# Metabolites identified in human dried blood spots by reversed-phase LC-MS, positive ion mode

Dried blood spots are drops of whole blood dried onto filter paper, a format long used for newborn screening that allows simple self-sampling. Spots from healthy donors were punched, extracted under several tested conditions (extraction solvent, punch number, injection volume), and analysed by untargeted reversed-phase liquid chromatography with high-resolution mass spectrometry in positive ion mode. Identities rest on matching fragmentation spectra and retention times to authentic standards.

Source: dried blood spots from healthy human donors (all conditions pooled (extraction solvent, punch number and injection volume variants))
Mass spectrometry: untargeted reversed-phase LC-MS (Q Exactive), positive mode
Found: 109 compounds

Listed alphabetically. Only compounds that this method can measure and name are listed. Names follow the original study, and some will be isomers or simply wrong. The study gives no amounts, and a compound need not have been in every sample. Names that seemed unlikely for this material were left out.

2-Aminoadipic acid
2-Aminobutyric acid
2-Methylbutyrylcarnitine
4-Acetamidobutanoic acid
4-Hydroxyphenyllactic acid
4-Hydroxyproline
4-Pyridoxic acid
5'-Methylthioadenosine
5-Hydroxyindoleacetic acid
Adenine
Adenosine
Alanine
Allantoin
AMP
Arginine
Asparagine
Aspartic acid
Biliverdin
Caffeine
CAR 10:0
CAR 12:0
CAR 12:1
CAR 14:0
CAR 16:0
CAR 18:0
CAR 18:1
CAR 18:2
CAR 2:0
CAR 4:0
CAR 4:0;OH
CAR 6:0
CAR 8:0
Carnitine
Choline
Citrulline
Cortisol
Cortisone
Creatine
Creatinine
Cystine
Glutamic acid
Glutamine
Glutarylcarnitine
Glycerophosphocholine
Glycine
Glycochenodeoxycholic acid
Glycocholic acid
Glycodeoxycholic acid
Glycoursodeoxycholic acid
Guanidoacetic acid
Guanine
Guanosine
Hippuric acid
Histidine
Homocysteine
Hypotaurine
Hypoxanthine
IMP
Indole-3-acetic acid
Indole-3-propionic acid
Indolelactic acid
Inosine
Isovalerylcarnitine
Kynurenic acid
Kynurenine
Leucine
Lysine
Methionine
Methylhistidine
N-Acetylalanine
N-Acetylneuraminic acid
N-Acetylputrescine
N-Acetyltryptophan
N6,N6,N6-Trimethyllysine
NAD+
Nicotinamide
Ophthalmic acid
Ornithine
Pantothenic acid
Paraxanthine
Phenylalanine
Phosphocholine
Pipecolic acid
Proline
Pyroglutamic acid
Retinol
Riboflavin
S-Adenosylhomocysteine
S-Adenosylmethionine
Serine
Spermidine
Spermine
Sphinganine
Taurine
Taurochenodeoxycholic acid
Taurocholic acid
Taurodeoxycholic acid
Theobromine
Thiamine
Threonine
Trigonelline
Tryptophan
Tyrosine
Uric acid
Uridine
Urocanic acid
Valine
Xanthine
Xanthurenic acid

A series of acylcarnitines from acetylcarnitine (CAR 2:0) up to long-chain species such as CAR 16:0 and CAR 18:1 is detected, the same class of markers used in newborn screening for fatty acid oxidation disorders. Caffeine together with its metabolites paraxanthine and theobromine points to dietary intake, while S-adenosylmethionine, NAD+ and the polyamines spermidine and spermine reflect the cellular content of whole blood.